Title: Metabolites detected in mouse liver by HILIC LC-MS in negative ion mode

Livers were taken from male C57BL/6J mice at 24 and 78 weeks of age, snap-frozen, and extracted with water and methanol/acetonitrile. The extracts were run by hydrophilic interaction chromatography coupled to a quadrupole time-of-flight mass spectrometer in negative ion mode. Features were annotated with a recursive approach that uses a metabolic reaction network to extend library matches to reaction-linked neighbours. This page lists the names annotated across both age groups together, without amounts.

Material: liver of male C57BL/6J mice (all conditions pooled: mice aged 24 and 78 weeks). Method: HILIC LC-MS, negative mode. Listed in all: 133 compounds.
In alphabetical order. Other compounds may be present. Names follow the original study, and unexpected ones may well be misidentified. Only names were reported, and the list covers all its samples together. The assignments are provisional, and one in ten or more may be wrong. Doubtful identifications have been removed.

(2S)-2-{[1-(R)-Carboxyethyl]amino}pentanoic acid or N4-Acetylaminobutanal or Pipecolic acid; 2-Aminoadipic acid; 2-Aminobutyric acid or GABA; 2-Hydroxybutyric acid or 3-Hydroxybutyric acid; 2-Hydroxyglutaric acid; 2-Oxoadipic acid; 3-Hydroxy-3-methylglutaric acid; 5'-Methylthioadenosine; Acetylpyruvic acid or N-(Carboxymethyl)-D-alanine or Glutamic acid; Adenine; Adenosine 3',5'-diphosphate or ADP; ADP-ribose or Phosphoribosyl-AMP or ProFAR; Alanine or Sarcosine; Arabinose or Ribose or Xylose.
Arachidonic acid or Oleic acid or Elaidic acid; Asparagine; cAMP; Capric acid; CAR 2:0; CDP-choline; CDP-ethanolamine; cis-Aconitic acid or trans-Aconitic acid; CMP; Creatine; Cytidine; dCMP; Deoxycytidine; Dihydroxyacetone or Lactic acid.
Dihydroxyacetone phosphate or Glyceraldehyde 3-phosphate or Fructose 1,6-bisphosphate; Dihydroxyacetone phosphate or Ribose 5-phosphate or Glyceraldehyde 3-phosphate; Docosahexaenoic acid; Ergothioneine; Erythrose 4-phosphate or Galactose 1-phosphate or Mannose 1-phosphate; FA 24:1; FAD; FMN; Folic acid; Formiminoglutamic acid; Fructose 1-phosphate or Fructose 2-phosphate or Fructose 6-phosphate; Fumaric acid or Aspartic acid or Iminoglycine; Fumaric acid or Maleic acid; Galactonic acid or Gluconic acid or Threonic acid.
gamma-Glu-Glu; gamma-Glutamyl amino acid; gamma-Linolenic acid or alpha-Linolenic acid or Palmitic acid; GDP-mannose; GDP-mannose or GDP-glucose; Glucosamine or Galactosamine or Kanosamine; Glutamic acid; Glutamine or Isoglutamine; Glutathione; Glutathione disulfide; Gly-Leu; Glycerol 3-phosphate; Glycerophosphoethanolamine; Glycerophosphoinositol or Galactosylglycerol 3-phosphate.
Glycine; GMP; Guanosine; Gulonic acid or Galactonic acid or Gluconic acid; Heptose 7-phosphate or Sedoheptulose 7-phosphate; Hexose phosphate; Hippuric acid or Gulono-1,4-lactone; Hypotaurine; Hypoxanthine; Iminoglycine or Aspartic acid or Fumaric acid; IMP; Inosine; Lauric acid; Leucine.
Lignoceric acid; Linoleic acid; Malic acid; Methionine; Methionine sulfoxide; Myristic acid; N-Acetylaspartic acid; N-Acetylglucosamine 1-phosphate; N-Acetylglucosamine 6-phosphate or N-Acetylgalactosamine 6-phosphate or N-Acetylglucosamine 1-phosphate; N-Acetylglucosamine or N-Acetylmannosamine; N-Acetylglutamic acid; N-Acetylhexosamine; N-Acetylhistidine; N-Acetylneuraminic acid.
N6-Acetyl-2,6-diaminopimelic acid or gamma-Glutamyl-2-aminobutyric acid or 4-(gamma-Glutamylamino)butanoic acid; N6-Acetyllysine; Oleic acid or Vaccenic acid; Ophthalmic acid or Tabtoxin or Isotabtoxin; Palmitic acid; Palmitoleic acid; Palmitoyl-CoA; Pantetheine; Pantetheine 4'-phosphate; Pantothenic acid; Pentadecanoic acid; Phenylacetylglycine; Phenylalanine; Phosphocholine.
Phosphoenolpyruvic acid; Pipecolic acid or N4-Acetylaminobutanal; Proline; Pyridoxal phosphate; Pyridoxamine 5'-phosphate; Pyroglutamic acid; Rhamnonic acid or Fuconic acid or Galactose; Riboflavin; Ribose 5-phosphate or Glyceraldehyde 3-phosphate; S-Adenosylhomocysteine; S-Lactoylglutathione; Serine; Serine or Glutamine or 4-Oxoproline; Stearic acid.
Succinic acid; Sugar phosphate; Tagatose or Dihydroxyacetone or Lactic acid; Taurine; Taurocholic acid; Taurodeoxycholic acid; Thiamine monophosphate; Thiamine pyrophosphate; Threonic acid; Threonine; Tryptophan; UDP; UDP-glucose; UDP-glucuronic acid.
UDP-N-acetylglucosamine; UMP; Uracil; Uric acid; Uridine; Xanthine; Xanthosine.

The list carries several hallmarks of hepatic metabolism: taurine-conjugated bile acids (taurocholic and taurodeoxycholic acid), reduced and oxidized glutathione with S-lactoylglutathione, and the nucleotide sugars UDP-glucose and UDP-glucuronic acid used for glycogen synthesis and glucuronidation. Vitamin-derived cofactors such as FAD, FMN, pyridoxal phosphate and thiamine pyrophosphate are also listed. Many entries name several candidates because isomers with the same mass and similar fragmentation cannot be told apart by this method, so each name is a putative annotation.